## Nasal swab metabolites in adults with depression compared with healthy controls (positive-ion LC-MS)

Nasal cavity swabs were taken from adults newly diagnosed with depression and from healthy volunteers, all Han Chinese aged 18–44 and free of antidepressants and recent antibiotics, and profiled by untargeted reverse-phase LC-MS/MS in positive ionization mode. The study was motivated by the idea that nasal microbes, such as Staphylococcus aureus, could alter local metabolites and influence the brain through the nose–brain route. Annotations are putative, from spectral library matching.

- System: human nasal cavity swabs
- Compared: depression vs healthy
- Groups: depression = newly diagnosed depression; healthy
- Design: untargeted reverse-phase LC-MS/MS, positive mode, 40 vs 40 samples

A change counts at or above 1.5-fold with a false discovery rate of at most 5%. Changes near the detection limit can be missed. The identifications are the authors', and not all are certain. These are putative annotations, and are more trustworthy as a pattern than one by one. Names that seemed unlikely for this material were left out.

Of 41 compounds compared, none was higher and 1 lower in “depression” than in “healthy”.

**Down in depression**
Compound	Fold	Replicates agreeing
Phytosphingosine	2.1×	40/40

Phytosphingosine is a sphingoid base that forms part of skin and epithelial ceramides. Because swabs collect variable amounts of vestibular skin and mucus, and a substantial minority of healthy donors resemble the patients for this feature, it should be read as an association from an untargeted survey rather than evidence of a pathway change.